== PC 18:0_18:1 ==

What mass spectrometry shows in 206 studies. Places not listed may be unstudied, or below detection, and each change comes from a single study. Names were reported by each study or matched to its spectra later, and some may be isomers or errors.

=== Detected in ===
• blood plasma (Homo sapiens)	17 studies
• blood serum (Homo sapiens)	14 studies
• blood serum (Mus musculus)	14 studies
• liver (Mus musculus)	12 studies
• feces (Homo sapiens)	7 studies
• brain (Mus musculus)	7 studies
• cecal contents (Mus musculus)	6 studies
• breast milk (Homo sapiens)	4 studies
• heart (Mus musculus)	4 studies
• blood plasma (Mus musculus)	3 studies
• feces (Mus musculus)	3 studies
• cultured cells (Candida albicans)	2 studies
• head (Drosophila melanogaster)	2 studies
• HCT116 cells (Homo sapiens)	2 studies
• urine (Homo sapiens)	2 studies
• intestinal contents (Larimichthys crocea)	2 studies
• embryonic fibroblasts (Mus musculus)	2 studies
• striatum (Mus musculus)	2 studies
• gastrocnemius muscle (Mus musculus)	2 studies
• cerebral cortex (Mus musculus)	2 studies
• quadriceps muscle (Mus musculus)	2 studies
• grain (Oryza sativa)	2 studies
• blood serum (Rattus norvegicus)	2 studies
• leaf (Amaranthus caudatus)	1 study
• seed (Amaranthus caudatus)	1 study
• leaf (Amaranthus cruentus)	1 study
• seed (Amaranthus cruentus)	1 study
• leaf (Amaranthus hypochondriacus)	1 study
• seed (Amaranthus hypochondriacus)	1 study
• milk (Bos grunniens)	1 study
• milk (Bos taurus)	1 study
• mammary epithelial cells (Bos taurus)	1 study
• milk (Bubalus bubalis)	1 study
• whole organism (Caenorhabditis elegans)	1 study
• milk (Camelus bactrianus)	1 study
• cultured cells (Candida glabrata)	1 study
• lung (Canis lupus familiaris)	1 study
• lung (Canis lupus familiaris with Toxocara canis)	1 study
• semen (Capra hircus)	1 study
• rumen fluid (Capra hircus)	1 study
• milk (Capra hircus)	1 study
• CHO-K1 GS cells (Cricetulus griseus)	1 study
• CHO-K1 cells (Cricetulus griseus)	1 study
• CHO-S cells (Cricetulus griseus)	1 study
• CHO DG44 cells (Cricetulus griseus)	1 study
• CHO-DXB11 cells (Cricetulus griseus)	1 study
• kidney marrow (Danio rerio)	1 study
• whole adult (Drosophila melanogaster)	1 study
• whole body (Drosophila melanogaster)	1 study
• feces (Felis catus)	1 study
• blood serum (Gallus gallus)	1 study
• subcutaneous adipose tissue (Gallus gallus domesticus)	1 study
• blood (Homo sapiens)	1 study
• HEK293T cells (Homo sapiens)	1 study
• iPSC-derived brain organoids (Homo sapiens)	1 study
• colostrum (Homo sapiens)	1 study
• colorectal tumor (Homo sapiens)	1 study
• breast cancer xenograft (Homo sapiens with Mus musculus)	1 study
• breast cancer xenograft (Homo sapiens with Mus musculus with Gallus gallus)	1 study
• diabetic foot ulcer (Homo sapiens with Staphylococcus aureus)	1 study
• AGS cells (Homo sapiens)	1 study
• left atrial appendage (Homo sapiens)	1 study
• cerebrospinal fluid (Homo sapiens)	1 study
• synovial fluid (Homo sapiens)	1 study
• platelets (Homo sapiens)	1 study
• N/TERT-1 cells (Homo sapiens)	1 study
• vitreous humor (Homo sapiens)	1 study
• SH-SY5Y cells (Homo sapiens)	1 study
• gastric cancer cell lines (Homo sapiens)	1 study
• breast (Homo sapiens)	1 study
• bronchial epithelial lining fluid (Homo sapiens)	1 study
• sputum (Homo sapiens)	1 study
• Ramos cells (Homo sapiens)	1 study
• saliva (Homo sapiens)	1 study
• B cells (Homo sapiens)	1 study
• B cells (Homo sapiens with Human gammaherpesvirus 4)	1 study
• PC-3M cells (Homo sapiens)	1 study
• skin (Homo sapiens)	1 study
• patient-derived xenograft tumor (Homo sapiens with Mus musculus)	1 study
• breast tumor (Homo sapiens)	1 study
• meconium (Homo sapiens)	1 study
• leukocytes (Homo sapiens)	1 study
• red blood cells (Homo sapiens)	1 study
• gingiva (Homo sapiens)	1 study
• meningioma (Homo sapiens)	1 study
• MCF-7 cells (Homo sapiens)	1 study
• MDA-MB-231 cells (Homo sapiens)	1 study
• activated T cells (Homo sapiens)	1 study
• milk (Homo sapiens)	1 study
• glioblastoma xenograft (Homo sapiens with Mus musculus)	1 study
• regulatory T cells (Homo sapiens)	1 study
• OVCAR-8 cells (Homo sapiens)	1 study
• follicular fluid (Homo sapiens)	1 study
• corpus callosum (Homo sapiens)	1 study
• PANC-1 cells (Homo sapiens)	1 study
• SW1990 cells (Homo sapiens)	1 study
• pancreas (Homo sapiens)	1 study
• Panc 10.05 cells (Homo sapiens)	1 study
• breast cancer cell lines (Homo sapiens)	1 study
• ISE6 cells (Ixodes scapularis)	1 study
• ISE6 cells (Ixodes scapularis with Anaplasma phagocytophilum)	1 study
• ISE6 cells (Ixodes scapularis with Borrelia burgdorferi)	1 study
• ISE6 cells (Ixodes scapularis with Rickettsia buchneri)	1 study
• larva (Lysiphlebia japonica)	1 study
• pupa (Lysiphlebia japonica)	1 study
• chondrocytes (Mus musculus)	1 study
• EO771 cells (Mus musculus)	1 study
• cancer-associated adipocytes (Mus musculus)	1 study
• sperm (Mus musculus)	1 study
• medial prefrontal cortex (Mus musculus)	1 study
• skin wound (Mus musculus)	1 study
• skin (Mus musculus)	1 study
• tear fluid (Mus musculus)	1 study
• MSIE cells (Mus musculus)	1 study
• colon (Mus musculus)	1 study
• C2C12 cells (Mus musculus)	1 study
• hepatocytes (Mus musculus)	1 study
• intestinal contents (Mus musculus)	1 study
• milk (Mus musculus)	1 study
• lung (Mus musculus)	1 study
• stomach (Mus musculus)	1 study
• epididymal white adipose tissue (Mus musculus)	1 study
• skeletal muscle (Mus musculus)	1 study
• visceral white adipose tissue (Mus musculus)	1 study
• embryonic stem cells (Mus musculus)	1 study
• prostate (Mus musculus)	1 study
• placenta (Mus musculus)	1 study
• fetal serum (Mus musculus)	1 study
• kidney (Mus musculus)	1 study
• testis (Mus musculus)	1 study
• bone marrow-derived macrophages (Mus musculus)	1 study
• macrophages (Mus musculus)	1 study
• retina (Mus musculus)	1 study
• colon contents (Mus musculus)	1 study
• colon contents (Mus musculus with Trichinella spiralis)	1 study
• hippocampus (Mus musculus)	1 study
• bone marrow stromal cells (Mus musculus)	1 study
• leaf (Nicotiana tabacum)	1 study
• blood plasma (Ovis aries)	1 study
• skeletal muscle satellite cells (Ovis aries)	1 study
• blood serum (Ovis aries)	1 study
• rumen contents (Ovis aries)	1 study
• milk (Ovis aries)	1 study
• left ventricle (Papio anubis)	1 study
• brain (Rattus norvegicus)	1 study
• cecal content (Rattus norvegicus)	1 study
• left ventricle (Rattus norvegicus)	1 study
• hippocampus (Rattus norvegicus)	1 study
• cardiomyocytes (Rattus norvegicus)	1 study
• cultured cells (Saccharomyces cerevisiae)	1 study
• blood serum (Sus scrofa)	1 study
• biceps femoris muscle (Sus scrofa)	1 study
• backfat (Sus scrofa)	1 study
• heart (Sus scrofa)	1 study
• milk (Sus scrofa)	1 study
• liver (Sus scrofa)	1 study
• larva (Tenebrio molitor)	1 study
• larva (Thitarodes xiaojinensis)	1 study
• larva (Thitarodes xiaojinensis with Ophiocordyceps sinensis)	1 study
• blubber (Tursiops truncatus)	1 study
• leaf (Vitis vinifera)	1 study
• berry (Vitis vinifera)	1 study
• supragingival dental plaque (microbial community with Homo sapiens)	1 study

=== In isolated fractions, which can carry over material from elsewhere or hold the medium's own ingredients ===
• retina, photoreceptor outer segments (Danio rerio)	1 study
• flight muscle, mitochondria (Drosophila melanogaster)	1 study
• Huh7 cells, Golgi apparatus (Homo sapiens)	1 study
• PANC-1 cells, culture medium (Homo sapiens)	1 study
• glioblastoma stem cells, culture medium (Homo sapiens)	1 study
• glioblastoma stem cells, culture medium (Homo sapiens with Rattus norvegicus)	1 study
• bone marrow-derived macrophages, culture medium (Mus musculus)	1 study
• brain, synaptic vesicles (Mus musculus)	1 study
• brain, synaptic junctions (Mus musculus)	1 study
• brain organoids, culture medium (Rattus norvegicus)	1 study
• brain, crude synaptosomal fraction (Rattus norvegicus)	1 study
• brain, synaptosomes (Rattus norvegicus)	1 study
• brain, synaptic junctions (Rattus norvegicus)	1 study

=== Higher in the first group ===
• citrate blood plasma from adults; critical vs non-critical COVID-19: 2.1x (n=18)
• human blood plasma; FH-deficient RCC vs no-tumor controls: 1.6x (n=10)
• human blood plasma; FH-deficient RCC vs FH-wildtype RCC: 1.6x (n=10)
• blood serum of adult male C57BL/6J mice; high-fat diet vs standard diet, wild type: 2.2x (n=4)
• blood serum of adult male C57BL/6J mice; high-fat diet vs standard diet, NQO1 transgenic: 1.9x (n=5)
• Candida glabrata cells incubated in DMEM; ASN2 deletion vs wild type, both 3 h in DMEM: 2.5x (n=6)
• feces of female C57BL/6J mice; antibiotic treatment vs untreated: 3.8x (n=8)
• heart tissue of mice; two-hit HFpEF (high-fat diet + L-NAME) vs control: 2.2x (n=3)
• leaves of field-grown Vitis vinifera 'Malvasia Fina' vines; esca scorched leaves vs healthy vines: 1.7x (n=6)
• leaves of field-grown Vitis vinifera 'Malvasia Fina' vines; esca scorched vs chlorotic leaves: 1.5x (n=6)
• liver of adult male C57BL/6J mice; high-fat diet vs standard diet, NQO1 transgenic: 1.7x (n=5)
• liver of C57BL/6 mice; postnatal day 56 vs postnatal day 21, vehicle-treated: 2.2x (n=6)
• lung of female ApoE-/- mice; smoking cessation after 3 months vs continued cigarette smoke, 6 months: 1.7x (n=9)

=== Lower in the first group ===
• backfat of finishing pigs; 30% DDGS diet vs control diet: 1.7x (n=6)
• blood serum of 87-week-old female C57BL/6J mice; calorie restriction (fasted overnight) vs ad libitum feeding (not fasted): 1.7x (n=8)
• blood serum of 87-week-old female C57BL/6J mice; calorie restriction in two meals (fasted overnight) vs ad libitum feeding (not fasted): 1.7x (n=8)
• mouse EO771 breast cancer cells; palmitoleic acid (5 µM, 2 days) vs DMSO: 3x (n=3)
• human HCT116 colorectal cancer cells; ECI2 overexpression vs negative control vector: 1.9x (n=3)
• leaves of 2-month-old greenhouse-grown Amaranthus cruentus plants; cultivar Hopi Red Dye vs Golden Giant: 2.2x (n=3)
• liver of young male C57BL/6J mice; 30% inulin fiber diet vs regular diet: 1.5x (n=5)
• lung of female ApoE-/- mice; cigarette smoke vs filtered air, 6 months: 1.7x (n=9)

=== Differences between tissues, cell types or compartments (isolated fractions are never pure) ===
• Rattus norvegicus brain; synaptosomes vs crude synaptosomal fraction (P2): 1.7x lower (n=8)